**Lipid composition of mouse CD8+ effector T cells at 96 h after activation compared with naive cells (negative-mode lipidomics)**

Naive CD8+ T cells from mouse spleen were activated for 48 h with anti-CD3, anti-CD28 and interleukin-2, then kept in fresh medium with interleukin-2 alone so that they continued to expand as effector cells. At 96 h, equal cell numbers were extracted and the lipid phase analysed by reversed-phase LC-MS in negative mode, alongside cells taken before activation.

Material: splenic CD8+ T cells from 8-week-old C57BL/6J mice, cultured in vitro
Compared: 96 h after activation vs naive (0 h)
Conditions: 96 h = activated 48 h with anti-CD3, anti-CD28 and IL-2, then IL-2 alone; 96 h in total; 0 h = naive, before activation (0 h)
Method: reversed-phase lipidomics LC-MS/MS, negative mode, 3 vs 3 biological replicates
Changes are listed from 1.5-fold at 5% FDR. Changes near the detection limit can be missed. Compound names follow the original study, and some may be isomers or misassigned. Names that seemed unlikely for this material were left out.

Of 46 compounds tested, 17 were higher and 5 lower in “96 h” than in “0 h”.

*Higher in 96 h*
PI 18:0_18:1: 35×, 3/3 agree; PI 16:0_18:1: 19×, 3/3 agree; PC 16:0_16:1: 19×, 3/3 agree; PI 38:3: 18×, 3/3 agree; PG 16:0_18:1: 14×, 3/3 agree; PI 18:0_20:3: 8.6×, 3/3 agree; Cer 18:1;O2/24:0: 6.3×, 3/3 agree; PC 14:0_16:0: 6.3×, 3/3 agree; PC 18:1_18:1: 6.1×, 3/3 agree; HexCer 18:1;O2/16:0: 5.6×, 3/3 agree; PC 16:0_18:1: 4.1×, 3/3 agree; HexCer 18:1;O2/24:1: 3.8×, 3/3 agree; PE 16:0_18:1: 3.6×, 3/3 agree; PS 18:0_18:1: 3.5×, 3/3 agree; HexCer 18:1;O2/24:0: 3.3×, 3/3 agree; PE O-16:1_18:1: 2.8×, 3/3 agree; PC 16:1_18:1: 1.8×, 3/3 agree.

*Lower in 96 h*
PC 18:0_20:4: 7.7×, 3/3 agree; PC 16:0_20:4: 5.1×, 3/3 agree; PC 18:1_20:4: 3.6×, 3/3 agree; PE 18:0_20:4: 2.6×, 3/3 agree; PE 16:0_22:6: 2×, 3/3 agree.

Arachidonate-containing phospholipids, namely PC 18:0_20:4, PC 16:0_20:4, PC 18:1_20:4 and PE 18:0_20:4, are lower than in naive cells, as is PE 16:0_22:6. Phosphatidylinositols with 18:1 or 20:3 chains, PC 16:0_16:1 and PC 18:1_18:1 are among the strongest increases.